**PE O-18:1_20:3**

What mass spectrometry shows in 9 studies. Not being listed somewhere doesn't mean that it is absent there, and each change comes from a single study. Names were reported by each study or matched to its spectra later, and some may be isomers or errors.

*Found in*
- blood serum (Homo sapiens); 2 studies
- blood plasma (Bos taurus); 1 study
- colorectal tumor (Homo sapiens); 1 study
- breast cancer xenograft (Homo sapiens with Mus musculus); 1 study
- breast cancer xenograft (Homo sapiens with Mus musculus with Gallus gallus); 1 study
- PANC-1 cells (Homo sapiens); 1 study
- SW1990 cells (Homo sapiens); 1 study
- cancer-associated adipocytes (Mus musculus); 1 study
- heart (Mus musculus); 1 study
- kidney (Mus musculus); 1 study

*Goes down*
- human primary triple-negative breast cancer patient-derived xenograft tumour tissue | day 9 vs day 2 on chick CAM, fresh fragments | 2.2x (n=3)